# Metabolites in dandelion (Taraxacum officinale) fine roots from a grassland biodiversity experiment

Fine roots of dandelion were recovered from soil cores at peak biomass in plots of a grassland biodiversity experiment near Jena, Germany. Roots attached to the sampled plant and narrower than 2 mm were washed, frozen and freeze-dried. They were then extracted in aqueous methanol and profiled by untargeted positive-mode liquid chromatography–mass spectrometry. Plots of different species richness are combined.

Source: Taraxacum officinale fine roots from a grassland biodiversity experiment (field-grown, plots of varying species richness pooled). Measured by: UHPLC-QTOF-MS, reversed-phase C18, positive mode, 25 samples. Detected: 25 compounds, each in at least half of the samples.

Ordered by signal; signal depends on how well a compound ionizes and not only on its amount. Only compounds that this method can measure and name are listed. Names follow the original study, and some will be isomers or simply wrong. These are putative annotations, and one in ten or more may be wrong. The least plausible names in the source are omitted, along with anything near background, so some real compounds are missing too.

4,5-Dicaffeoylquinic acid; Oleanolic acid; LPE 18:2; LPC 16:0; LPE 16:0; Glutamic acid; Glutamine: seen in 23 of 25; Sinapic acid; Arginine; 13-HOTrE; Pantothenic acid; Asparagine: seen in 22 of 25; LPE 18:3; LPC 18:3; Vanillic acid; Roseoside; LPE 18:1; Adenine; Aspartic acid; Tyrosine; LPE 18:0; 3-O-Feruloylquinic acid: seen in 22 of 25.
MGMG 18:2: seen in 20 of 25; Pyridoxine; Abscisic acid glucose ester: seen in 16 of 25.

A dicaffeoylquinic acid dominates the named compounds, followed by the pentacyclic triterpenoid oleanolic acid. Dandelion roots are known for caffeic acid esters and triterpenoids. Lysophospholipids and amino acids such as glutamic acid and glutamine make up most of the rest.